== Small molecules in the intestine of C57BL/6 mice (untargeted LC-MS, positive ion mode) ==

Intestinal tissue from control C57BL/6 mice, part of a study of LPS-induced sepsis and berberine treatment, was extracted with cold methanol. Extracts were analysed by untargeted reverse-phase liquid chromatography–mass spectrometry in positive ion mode. The intestinal segment sampled is not specified.

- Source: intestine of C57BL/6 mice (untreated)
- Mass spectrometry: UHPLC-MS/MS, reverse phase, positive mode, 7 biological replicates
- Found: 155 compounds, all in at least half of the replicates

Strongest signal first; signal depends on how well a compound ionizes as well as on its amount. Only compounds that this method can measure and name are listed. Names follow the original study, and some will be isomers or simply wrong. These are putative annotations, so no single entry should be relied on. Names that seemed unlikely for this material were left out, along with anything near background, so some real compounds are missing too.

{"Rank": 1, "Metabolite": "Phenylalanine"}
{"Rank": 2, "Metabolite": "Tryptophan"}
{"Rank": 3, "Metabolite": "Ile-Pro"}
{"Rank": 4, "Metabolite": "Arginine"}
{"Rank": 5, "Metabolite": "Methionine"}
{"Rank": 6, "Metabolite": "Gly-Leu"}
{"Rank": 7, "Metabolite": "LPC 18:0"}
{"Rank": 8, "Metabolite": "Ile-Ile"}
{"Rank": 9, "Metabolite": "gamma-Glu-Leu"}
{"Rank": 10, "Metabolite": "Phe-Pro"}
{"Rank": 11, "Metabolite": "Pro-Pro"}
{"Rank": 12, "Metabolite": "Adenosine"}
{"Rank": 13, "Metabolite": "gamma-Glu-Phe"}
{"Rank": 14, "Metabolite": "Ser-Leu"}
{"Rank": 15, "Metabolite": "Ala-Leu"}
{"Rank": 16, "Metabolite": "12,13-DiHOME"}
{"Rank": 17, "Metabolite": "Val-Pro"}
{"Rank": 18, "Metabolite": "Citrulline"}
{"Rank": 19, "Metabolite": "Thr-Leu"}
{"Rank": 20, "Metabolite": "Pantothenic acid"}
{"Rank": 21, "Metabolite": "Guanosine"}
{"Rank": 22, "Metabolite": "Leu-Glu"}
{"Rank": 23, "Metabolite": "Deoxyadenosine"}
{"Rank": 24, "Metabolite": "Pro-Tyr"}
{"Rank": 25, "Metabolite": "Leu-Asn"}
{"Rank": 26, "Metabolite": "Ile-Gln"}
{"Rank": 27, "Metabolite": "Sphingosine"}
{"Rank": 28, "Metabolite": "Glutarylcarnitine"}
{"Rank": 29, "Metabolite": "Methionine sulfoxide"}
{"Rank": 30, "Metabolite": "Thr-Pro"}
{"Rank": 31, "Metabolite": "Phe-Gly"}
{"Rank": 32, "Metabolite": "Ala-Val"}
{"Rank": 33, "Metabolite": "13-HODE"}
{"Rank": 34, "Metabolite": "Histidine"}
{"Rank": 35, "Metabolite": "Ile-Tyr"}
{"Rank": 36, "Metabolite": "Pro-Val"}
{"Rank": 37, "Metabolite": "gamma-Glu-Val"}
{"Rank": 38, "Metabolite": "Asp-Pro"}
{"Rank": 39, "Metabolite": "Val-Phe"}
{"Rank": 40, "Metabolite": "Ile-Ser"}
{"Rank": 41, "Metabolite": "gamma-Glu-Ala"}
{"Rank": 42, "Metabolite": "Leu-Ala"}
{"Rank": 43, "Metabolite": "gamma-Glu-Tyr"}
{"Rank": 44, "Metabolite": "Pro-Arg"}
{"Rank": 45, "Metabolite": "Ala-Pro"}
{"Rank": 46, "Metabolite": "Arg-Leu"}
{"Rank": 47, "Metabolite": "Val-Tyr"}
{"Rank": 48, "Metabolite": "gamma-Glu-Glu"}
{"Rank": 49, "Metabolite": "Val-Lys"}
{"Rank": 50, "Metabolite": "Pro-Trp"}
{"Rank": 51, "Metabolite": "Ser-Val"}
{"Rank": 52, "Metabolite": "Ophthalmic acid"}
{"Rank": 53, "Metabolite": "N-Acetyllysine"}
{"Rank": 54, "Metabolite": "Lys-Pro"}
{"Rank": 55, "Metabolite": "Oleoyl ethanolamide"}
{"Rank": 56, "Metabolite": "Pro-Gly"}
{"Rank": 57, "Metabolite": "Ile-Trp"}
{"Rank": 58, "Metabolite": "MG 18:1"}
{"Rank": 59, "Metabolite": "Gly-Pro"}
{"Rank": 60, "Metabolite": "Thr-Phe"}
{"Rank": 61, "Metabolite": "gamma-Glu-Met"}
{"Rank": 62, "Metabolite": "Asp-Phe"}
{"Rank": 63, "Metabolite": "Palmitoylethanolamide"}
{"Rank": 64, "Metabolite": "Asp-Val"}
{"Rank": 65, "Metabolite": "Phe-Thr"}
{"Rank": 66, "Metabolite": "Val-His"}
{"Rank": 67, "Metabolite": "Asn-Pro"}
{"Rank": 68, "Metabolite": "Lys-Phe"}
{"Rank": 69, "Metabolite": "Val-Asp"}
{"Rank": 70, "Metabolite": "Stearoyl ethanolamide"}
{"Rank": 71, "Metabolite": "Ser-Tyr"}
{"Rank": 72, "Metabolite": "gamma-Glu-Ser"}
{"Rank": 73, "Metabolite": "His-Phe"}
{"Rank": 74, "Metabolite": "Asn-Val"}
{"Rank": 75, "Metabolite": "His-Pro"}
{"Rank": 76, "Metabolite": "ADMA"}
{"Rank": 77, "Metabolite": "Met-Pro"}
{"Rank": 78, "Metabolite": "Thr-Tyr"}
{"Rank": 79, "Metabolite": "CAR 16:0"}
{"Rank": 80, "Metabolite": "Equol"}
{"Rank": 81, "Metabolite": "Asp-Tyr"}
{"Rank": 82, "Metabolite": "Sphinganine"}
{"Rank": 83, "Metabolite": "Val-Gln"}
{"Rank": 84, "Metabolite": "Asp-Glu"}
{"Rank": 85, "Metabolite": "Val-Arg"}
{"Rank": 86, "Metabolite": "Deoxycytidine"}
{"Rank": 87, "Metabolite": "Phe-Phe"}
{"Rank": 88, "Metabolite": "1-Methyladenosine"}
{"Rank": 89, "Metabolite": "CAR 2:0"}
{"Rank": 90, "Metabolite": "LPC 18:3"}
{"Rank": 91, "Metabolite": "CAR 18:1"}
{"Rank": 92, "Metabolite": "Thr-Trp"}
{"Rank": 93, "Metabolite": "N1-Methyl-2-pyridone-5-carboxamide"}
{"Rank": 94, "Metabolite": "Indole-3-acetic acid"}
{"Rank": 95, "Metabolite": "Tyr-Phe"}
{"Rank": 96, "Metabolite": "Galactose"}
{"Rank": 97, "Metabolite": "Arg-Gly"}
{"Rank": 98, "Metabolite": "Ala-Trp"}
{"Rank": 99, "Metabolite": "Thr-His"}
{"Rank": 100, "Metabolite": "Phe-Arg"}
{"Rank": 101, "Metabolite": "Val-Met"}
{"Rank": 102, "Metabolite": "Tyr-Glu"}
{"Rank": 103, "Metabolite": "CAR 4:0"}
{"Rank": 104, "Metabolite": "Pro-Hyp"}
{"Rank": 105, "Metabolite": "CAR 14:0"}
{"Rank": 106, "Metabolite": "1,5-Anhydroglucitol"}
{"Rank": 107, "Metabolite": "CAR 16:1"}
{"Rank": 108, "Metabolite": "Carnosine"}
{"Rank": 109, "Metabolite": "CAR 4:0;OH"}
{"Rank": 110, "Metabolite": "N-Acetylglutamine"}
{"Rank": 111, "Metabolite": "Kynurenine"}
{"Rank": 112, "Metabolite": "gamma-Glu-His"}
{"Rank": 113, "Metabolite": "Biotin"}
{"Rank": 114, "Metabolite": "Pyridoxine"}
{"Rank": 115, "Metabolite": "N-Acetylarginine"}
{"Rank": 116, "Metabolite": "Trp-Ser"}
{"Rank": 117, "Metabolite": "Asn-Tyr"}
{"Rank": 118, "Metabolite": "Val-Asn"}
{"Rank": 119, "Metabolite": "gamma-Glu-Lys"}
{"Rank": 120, "Metabolite": "MG 14:0"}
{"Rank": 121, "Metabolite": "N-Acetylhistidine"}
{"Rank": 122, "Metabolite": "Asn-Trp"}
{"Rank": 123, "Metabolite": "His-Trp"}
{"Rank": 124, "Metabolite": "Cer 18:1;O2/18:0"}
{"Rank": 125, "Metabolite": "His-Tyr"}
{"Rank": 126, "Metabolite": "Asp-Trp"}
{"Rank": 127, "Metabolite": "Thr-Lys"}
{"Rank": 128, "Metabolite": "Ser-His"}
{"Rank": 129, "Metabolite": "Hercynine"}
{"Rank": 130, "Metabolite": "LPE 20:3"}
{"Rank": 131, "Metabolite": "MG 18:0"}
{"Rank": 132, "Metabolite": "Thr-Met"}
{"Rank": 133, "Metabolite": "Met-Met"}
{"Rank": 134, "Metabolite": "CAR 18:0"}
{"Rank": 135, "Metabolite": "Met-Asn"}
{"Rank": 136, "Metabolite": "Kynurenic acid"}
{"Rank": 137, "Metabolite": "Arg-Ser"}
{"Rank": 138, "Metabolite": "Asn-Lys"}
{"Rank": 139, "Metabolite": "N-Acetylhistamine"}
{"Rank": 140, "Metabolite": "Hydroxyvalerylcarnitine"}
{"Rank": 141, "Metabolite": "1-Methylhistidine"}
{"Rank": 142, "Metabolite": "Tyr-Met"}
{"Rank": 143, "Metabolite": "Glycerophosphocholine"}
{"Rank": 144, "Metabolite": "His-Leu"}
{"Rank": 145, "Metabolite": "Met-Trp"}
{"Rank": 146, "Metabolite": "His-Lys"}
{"Rank": 147, "Metabolite": "gamma-Glu-Gly"}
{"Rank": 148, "Metabolite": "Homoarginine"}
{"Rank": 149, "Metabolite": "Lys-Lys"}
{"Rank": 150, "Metabolite": "CAR 6:0"}
{"Rank": 151, "Metabolite": "LPE 18:3"}
{"Rank": 152, "Metabolite": "Suberoylcarnitine"}
{"Rank": 153, "Metabolite": "Tyr-Gln"}
{"Rank": 154, "Metabolite": "Asn-Asp"}
{"Rank": 155, "Metabolite": "2-Oxoadipic acid"}

Free amino acids, led by phenylalanine and tryptophan, and a large number of short dipeptides and gamma-glutamyl dipeptides dominate, consistent with protein digestion in the gut. Acylcarnitines, N-acylethanolamines and the soy-derived microbial product equol are also detected.